# FA 20:1

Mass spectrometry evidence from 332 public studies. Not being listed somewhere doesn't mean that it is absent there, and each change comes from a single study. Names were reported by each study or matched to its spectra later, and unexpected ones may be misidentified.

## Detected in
- blood plasma (Homo sapiens); 31 studies
- blood serum (Mus musculus); 24 studies
- feces (Mus musculus); 23 studies
- blood serum (Homo sapiens); 22 studies
- liver (Mus musculus); 18 studies
- feces (Homo sapiens); 17 studies
- heart (Mus musculus); 11 studies
- cecal contents (Gallus gallus); 6 studies
- cecal contents (Mus musculus); 6 studies
- blood serum (Rattus norvegicus); 6 studies
- colon contents (Mus musculus); 5 studies
- intestinal contents (Mus musculus); 5 studies
- gastrocnemius muscle (Mus musculus); 4 studies
- blood plasma (Mus musculus); 4 studies
- blood serum (Sus scrofa); 4 studies
- blood serum (Bos taurus); 3 studies
- blood plasma (Bos taurus); 3 studies
- milk (Bos taurus); 2 studies
- rumen fluid (Bos taurus); 2 studies
- head (Drosophila melanogaster); 2 studies
- liver (Eleutheronema tetradactylum); 2 studies
- blood serum (Gallus gallus); 2 studies
- HCT116 cells (Homo sapiens); 2 studies
- HEK293 cells (Homo sapiens); 2 studies
- MDA-MB-231 cells (Homo sapiens); 2 studies
- AGS cells (Homo sapiens); 2 studies
- tear fluid (Homo sapiens); 2 studies
- breast milk (Homo sapiens); 2 studies
- intestinal contents (Larimichthys crocea); 2 studies
- bone marrow-derived dendritic cells (Mus musculus); 2 studies
- hippocampus (Mus musculus); 2 studies
- tumor-associated macrophages (Mus musculus); 2 studies
- cerebral cortex (Mus musculus); 2 studies
- quadriceps muscle (Mus musculus); 2 studies
- brain (Mus musculus); 2 studies
- longissimus dorsi muscle (Ovis aries); 2 studies
- blood plasma (Rattus norvegicus); 2 studies
- cecal content (Rattus norvegicus); 2 studies
- milk (Ailuropoda melanoleuca); 1 study
- skin (Anas platyrhynchos); 1 study
- larva (Anisakis simplex); 1 study
- coelomic fluid (Azumapecten farreri); 1 study
- liver (Bos grunniens); 1 study
- milk (Bos grunniens); 1 study
- jejunum (Bos grunniens); 1 study
- jejunum (Bos grunniens with Escherichia coli); 1 study
- jejunum (Bos grunniens with Escherichia coli with Pediococcus pentosaceus); 1 study
- feces (Bos taurus); 1 study
- rectal contents (Bos taurus); 1 study
- colostrum (Bos taurus); 1 study
- milk (Bubalus bubalis); 1 study
- copepodite (Calanus helgolandicus with Calanus finmarchicus); 1 study
- rectal contents (Capra hircus); 1 study
- feces (Capra hircus); 1 study
- blood serum (Capra hircus); 1 study
- ovary (Capra hircus); 1 study
- uterus (Capra hircus); 1 study
- feces (Cervus elaphus); 1 study
- intestinal contents (Cyprinus carpio); 1 study
- hindgut (Cyprinus carpio); 1 study
- hindgut (Cyprinus carpio with Aeromonas hydrophila); 1 study
- intestine (Danio rerio); 1 study
- kidney marrow (Danio rerio); 1 study
- whole body (Drosophila melanogaster); 1 study
- brain (Eleutheronema tetradactylum); 1 study
- intestine (Eleutheronema tetradactylum); 1 study
- epidermis (Epinephelus fuscoguttatus x Epinephelus lanceolatus); 1 study
- milk (Equus asinus); 1 study
- milk (Equus caballus); 1 study
- hepatopancreas (Eriocheir sinensis); 1 study
- feces (Felis catus); 1 study
- lung (Gallus gallus); 1 study
- lung (Gallus gallus with Avian orthoavulavirus 1); 1 study
- seminal plasma (Gallus gallus); 1 study
- blood (Homo sapiens); 1 study
- nasal cavity (Homo sapiens); 1 study
- saliva (Homo sapiens); 1 study
- HONE-1 cells (Homo sapiens); 1 study
- colorectal tumor (Homo sapiens); 1 study
- HepG2 cells (Homo sapiens); 1 study
- NCI-H28 cells (Homo sapiens); 1 study
- nasal lavage fluid (Homo sapiens); 1 study
- aortic valve (Homo sapiens); 1 study
- HEK293T cells (Homo sapiens); 1 study
- Huh7 cells (Homo sapiens); 1 study
- H1792 cells (Homo sapiens); 1 study
- skeletal muscle (Homo sapiens); 1 study
- heart left ventricle (Homo sapiens); 1 study
- colostrum (Homo sapiens); 1 study
- HK-2 cells (Homo sapiens); 1 study
- A549 cells (Homo sapiens); 1 study
- colon (Homo sapiens); 1 study
- NCI-H460 cells (Homo sapiens); 1 study
- HEC-1-B cells (Homo sapiens); 1 study
- seminal plasma (Homo sapiens); 1 study
- platelets (Homo sapiens); 1 study
- N/TERT-1 cells (Homo sapiens); 1 study
- 786-O xenograft tumor (Homo sapiens with Mus musculus); 1 study
- biliary organoids (Homo sapiens); 1 study
- AGS cells (Homo sapiens with Helicobacter pylori); 1 study
- AGS cells (Homo sapiens with Helicobacter pylori with Latilactobacillus sakei); 1 study
- corneal epithelial cells (Homo sapiens); 1 study
- corneal epithelial cells (Homo sapiens with Panax notoginseng); 1 study
- Ramos cells (Homo sapiens); 1 study
- B cells (Homo sapiens); 1 study
- B cells (Homo sapiens with Human gammaherpesvirus 4); 1 study
- PC-3M cells (Homo sapiens); 1 study
- skin (Homo sapiens); 1 study
- patient-derived xenograft tumor (Homo sapiens with Mus musculus); 1 study
- breast tumor (Homo sapiens); 1 study
- meconium (Homo sapiens); 1 study
- uterine fluid (Homo sapiens); 1 study
- semen (Homo sapiens); 1 study
- MCF-7 cells (Homo sapiens); 1 study
- activated T cells (Homo sapiens); 1 study
- milk (Homo sapiens); 1 study
- esophageal squamous cell carcinoma cells (Homo sapiens); 1 study
- cervicovaginal fluid (Homo sapiens); 1 study
- glioblastoma xenograft (Homo sapiens with Mus musculus); 1 study
- Jurkat cells (Homo sapiens); 1 study
- MOLT-16 cells (Homo sapiens); 1 study
- colorectum (Homo sapiens); 1 study
- corpus callosum (Homo sapiens); 1 study
- PANC-1 cells (Homo sapiens); 1 study
- SW1990 cells (Homo sapiens); 1 study
- pancreas (Homo sapiens); 1 study
- Panc 10.05 cells (Homo sapiens); 1 study
- ISE6 cells (Ixodes scapularis); 1 study
- ISE6 cells (Ixodes scapularis with Anaplasma phagocytophilum); 1 study
- ISE6 cells (Ixodes scapularis with Borrelia burgdorferi); 1 study
- ISE6 cells (Ixodes scapularis with Rickettsia buchneri); 1 study
- colon (Macaca fascicularis); 1 study
- feces (Manis javanica with Manis pentadactyla); 1 study
- seed (Medicago truncatula); 1 study
- glioblastoma (Mus musculus); 1 study
- epidermis (Mus musculus); 1 study
- chondrocytes (Mus musculus); 1 study
- ileal contents (Mus musculus); 1 study
- sperm (Mus musculus); 1 study
- testis (Mus musculus); 1 study
- femur (Mus musculus); 1 study
- group 2 innate lymphoid cells (Mus musculus); 1 study
- feces (Mus musculus with Rhizopus microsporus); 1 study
- bone marrow-derived osteoclasts (Mus musculus); 1 study
- colon (Mus musculus); 1 study
- jejunum (Mus musculus); 1 study
- medial prefrontal cortex (Mus musculus); 1 study
- BV-2 cells (Mus musculus); 1 study
- frontal lobe (Mus musculus); 1 study
- skin wound (Mus musculus); 1 study
- feces (Mus musculus with Limosilactobacillus fermentum); 1 study
- skin (Mus musculus); 1 study
- inguinal white adipose tissue (Mus musculus); 1 study
- tear fluid (Mus musculus); 1 study
- KPC cells (Mus musculus); 1 study
- MSIE cells (Mus musculus); 1 study
- hepatocytes (Mus musculus); 1 study
- lung (Mus musculus); 1 study
- intestinal contents (Mus musculus with Escherichia coli); 1 study
- stomach (Mus musculus); 1 study
- inner ear (Mus musculus); 1 study
- lens fiber cells (Mus musculus); 1 study
- epididymal white adipose tissue (Mus musculus); 1 study
- skeletal muscle (Mus musculus); 1 study
- visceral white adipose tissue (Mus musculus); 1 study
- embryonic stem cells (Mus musculus); 1 study
- prostate (Mus musculus); 1 study
- placenta (Mus musculus); 1 study
- fetal serum (Mus musculus); 1 study
- brown adipose tissue (Mus musculus); 1 study
- kidney (Mus musculus); 1 study
- embryonic fibroblasts (Mus musculus); 1 study
- retina (Mus musculus); 1 study
- striatum (Mus musculus); 1 study
- bone marrow stromal cells (Mus musculus); 1 study
- bone marrow monocytes (Mus musculus); 1 study
- abdominal aorta (Oryctolagus cuniculus); 1 study
- grain (Oryza sativa); 1 study
- blood plasma (Ovis aries); 1 study
- hepatopancreas (Penaeus vannamei); 1 study
- liver (Rattus norvegicus); 1 study
- colon (Rattus norvegicus); 1 study
- myocardium (Rattus norvegicus); 1 study
- intestinal contents (Rattus norvegicus); 1 study
- INS-1 cells (Rattus norvegicus); 1 study
- cultured cells (Saccharomyces cerevisiae); 1 study
- gill (Scapharca subcrenata); 1 study
- intestine (Seriola dumerili); 1 study
- blood plasma (Sus scrofa); 1 study
- feces (Sus scrofa); 1 study
- backfat (Sus scrofa); 1 study
- milk (Sus scrofa); 1 study
- heart (Sus scrofa); 1 study
- liver (Sus scrofa); 1 study
- larva (Tenebrio molitor); 1 study
- supragingival dental plaque (microbial community with Homo sapiens); 1 study

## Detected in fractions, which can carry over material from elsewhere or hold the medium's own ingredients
- Huh7 cells, Golgi apparatus (Homo sapiens); 1 study
- PANC-1 cells, culture medium (Homo sapiens); 1 study
- U251 cells, Golgi apparatus (Homo sapiens); 1 study
- brain, Golgi apparatus (Homo sapiens); 1 study
- proximal colon, mucus (Mus musculus); 1 study
- mid colon, mucus (Mus musculus); 1 study
- distal colon, mucus (Mus musculus); 1 study

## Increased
- balloon-injury atherosclerosis vs sham operation — abdominal aorta of New Zealand white rabbits — 2.2× (n=6)
- critical vs asymptomatic COVID-19 — serum of adult COVID-19 patients without major comorbidities — 3.2× (n=5)
- fatal vs asymptomatic COVID-19 — serum of adult COVID-19 patients without major comorbidities — 2.7× (n=16)
- tylosin-selected macrolide-resistant strain vs sensitive parent strain — Streptococcus suis ATCC 700794 cells grown in Todd-Hewitt broth to exponential phase — 3× (n=6)
- ketogenic diet vs control purified diet — feces of mice — 2.5× (n=5)
- alimentary small cell lymphoma vs healthy — feces of pet cats — 9.2× (n=11)
- wild vs captive red deer — feces of Gansu red deer (Cervus elaphus kansuensis) — 1.9× (n=6)
- subarachnoid hemorrhage vs sham (24 h) — colon feces of adult male C57BL/6J mice — 1.8× (n=7)
- black rice varieties vs red rice varieties — mature unmilled grains of Asian rice (Oryza sativa) varieties — 9.3× (n=24)
- 2 mM butyrate (2 days) vs untreated — immortalized mouse small intestinal epithelial (MSIE) cells — 2.1× (n=4)
- Henoch-Schonlein purpura nephritis vs healthy — nasal lavage fluid of children — 2.5× (n=20)
- embryonic day 21 vs embryonic day 15 — skin of female Yulin black duck embryos — 2.3× (n=6)
- acute wound edge day 7 vs unwounded skin — skin biopsies from the lower leg of older human adults — 9× (n=13)
- acute wound edge day 7 vs day 1 — skin biopsies from the lower leg of older human adults — 4.4× (n=13)
- chronic venous ulcer edge vs unwounded skin — skin biopsies from the lower leg of older human adults — 3× (n=9)

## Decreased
- high-fat diet (NAFLD) vs standard chow, 12 weeks — blood serum of male C57BL/6 mice — 1.7× (n=9)
- high-fat diet vs control diet, both Hi-MYC — blood serum of 24-week-old FVB mice — 1.9× (n=6)
- A769662 (8 h) vs DMSO — SV40 large T-immortalized mouse embryonic fibroblasts — 1.7× (n=3)
- A769662 plus erastin vs erastin alone (8 h) — SV40 large T-immortalized mouse embryonic fibroblasts — 1.9× (n=3)
- red rice varieties vs brown rice varieties — mature unmilled grains of Asian rice (Oryza sativa) varieties — 15× (n=4)
- ERRα knockout vs wild type — hearts of 15-week-old male FVB mice — 1.6× (n=8)
- ErbB2 knock-in plus ERRα knockout vs wild type — hearts of 15-week-old male FVB mice — 1.5× (n=8)
- menadione (2 h) vs DMSO vehicle — human Hep-G2 hepatoblastoma cells — 1.8× (n=4)
- tetracycline vs saline — liver of male ICR mice — 1.7× (n=7)
- PDAC tumor vs non-tumor pancreatic tissue — pancreatic tissue from patients with pancreatic ductal adenocarcinoma — 3× (n=33)